Title: PI 32:2

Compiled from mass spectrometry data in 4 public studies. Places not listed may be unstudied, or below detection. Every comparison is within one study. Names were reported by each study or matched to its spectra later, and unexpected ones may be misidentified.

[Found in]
cultured cells (Saccharomyces cerevisiae) — 2 studies
whole body (Anopheles coluzzii with Plasmodium falciparum) — 1 study
berry (Vitis vinifera) — 1 study

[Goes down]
untargeted CFAse vs empty vector [Saccharomyces cerevisiae cells]: 2.7-fold (n=3)
outer mitochondrial membrane-targeted CFAse vs empty vector [Saccharomyces cerevisiae cells]: 3.4-fold (n=3)
plasma membrane-targeted CFAse vs empty vector [Saccharomyces cerevisiae cells]: 2.1-fold (n=3)
vacuole-targeted CFAse vs empty vector [Saccharomyces cerevisiae cells]: 2.3-fold (n=3)